**TG 14:0_35:2**

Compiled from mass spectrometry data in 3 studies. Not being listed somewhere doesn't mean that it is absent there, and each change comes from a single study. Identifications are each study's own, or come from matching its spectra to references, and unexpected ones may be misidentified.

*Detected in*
  blood serum (Homo sapiens); 1 study
  EO771 cells (Mus musculus); 1 study
  blubber (Tursiops truncatus); 1 study